Metabolite changes in human thoracic aortic aneurysm versus non-diseased ascending aorta

Ascending aortic wall was collected from patients undergoing replacement for thoracic aortic aneurysm. It was compared with non-diseased ascending aorta taken from other cardiac surgery patients who had normal tricuspid aortic valves. Polar metabolites were profiled by targeted HILIC LC-MS/MS. The study asked whether NAD+ synthesis through the salvage pathway from nicotinamide and NMN, and NAD+ transport into mitochondria, are disturbed in diseased aorta.

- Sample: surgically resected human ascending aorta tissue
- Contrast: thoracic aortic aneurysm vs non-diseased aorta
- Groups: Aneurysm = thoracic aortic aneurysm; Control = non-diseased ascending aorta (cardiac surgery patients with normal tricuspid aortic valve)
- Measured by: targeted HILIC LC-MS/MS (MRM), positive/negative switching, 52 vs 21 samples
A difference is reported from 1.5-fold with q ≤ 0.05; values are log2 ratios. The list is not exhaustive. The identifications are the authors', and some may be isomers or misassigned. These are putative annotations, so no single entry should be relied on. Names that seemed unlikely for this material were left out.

Of 191 compounds tested, 18 were higher and 20 lower in “Aneurysm” than in “Control”.

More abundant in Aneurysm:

| compound | log2 fold change | replicates agreeing |
| --- | --- | --- |
| Taurine | +2.0 | 50/52 |
| Deoxyribose phosphate | +1.9 | 51/52 |
| Betaine | +1.3 | 50/52 |
| Gluconic acid | +1.1 | 47/52 |
| Citrulline | +1.1 | 52/52 |
| myo-Inositol | +1.1 | 48/52 |
| 3-Hydroxybutyric acid | +1.0 | 45/52 |
| Allantoic acid | +0.9 | 48/52 |
| CDP | +0.8 | 50/52 |
| Itaconic acid | +0.8 | 46/52 |
| Farnesyl pyrophosphate | +0.8 | 47/52 |
| Glycolic acid | +0.7 | 45/52 |
| 2-Hydroxyglutaric acid | +0.7 | 51/52 |
| 2-Oxoglutaric acid | +0.7 | 50/52 |
| Aspartic acid | +0.7 | 46/52 |
| Phosphocreatine | +0.6 | 42/52 |
| Citramalic acid | +0.6 | 45/52 |
| Ascorbic acid | +0.6 | 44/52 |

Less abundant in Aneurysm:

| metabolite | log2 fold change | replicates agreeing |
| --- | --- | --- |
| Glucosamine | -3.5 | 51/52 |
| dTMP | -2.5 | 52/52 |
| UTP | -2.4 | 51/52 |
| 4-Pyridoxic acid | -2.4 | 52/52 |
| Fructose 1,6-bisphosphate | -2.3 | 52/52 |
| Ribose phosphate | -1.1 | 52/52 |
| 6-Phosphogluconic acid | -1.1 | 43/52 |
| Thymine | -1.1 | 50/52 |
| Inosine | -1.0 | 51/52 |
| Xanthine | -1.0 | 48/52 |
| Dephospho-CoA | -0.9 | 40/52 |
| Cystathionine | -0.9 | 49/52 |
| Hypoxanthine | -0.9 | 52/52 |
| NADH | -0.9 | 44/52 |
| UDP-glucuronic acid | -0.9 | 48/52 |
| S-Adenosylmethionine | -0.9 | 45/52 |
| Taurodeoxycholic acid | -0.8 | 39/52 |
| Glyceraldehyde 3-phosphate | -0.8 | 49/52 |
| NADP+ | -0.8 | 48/52 |
| Cholesterol | -0.6 | 44/52 |

Taurine, betaine and myo-inositol are higher in aneurysmal tissue, so several organic osmolytes rise together. Purine catabolites (inosine, hypoxanthine, xanthine), the sugar phosphates fructose 1,6-bisphosphate and ribose phosphate, and the cofactors NADH and NADP+ are lower, while deoxyribose phosphate is higher. The two groups are different patients with different surgical indications, so age, comorbidity and the changed cell makeup of the aneurysmal wall may contribute alongside the disease itself.